MGDG 16:2_18:3

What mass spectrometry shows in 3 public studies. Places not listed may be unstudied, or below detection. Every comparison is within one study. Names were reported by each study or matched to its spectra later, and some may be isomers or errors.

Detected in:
- shoot (Arabidopsis thaliana) — 2 studies
- seed (Arabidopsis thaliana) — 1 study
- root (Arabidopsis thaliana) — 1 study

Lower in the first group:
- tunicamycin (100 ng/ml) vs DMSO, IRE1A-complemented double mutant [roots of 14-day-old Arabidopsis thaliana seedlings grown in vitro]: 1.6x (n=6)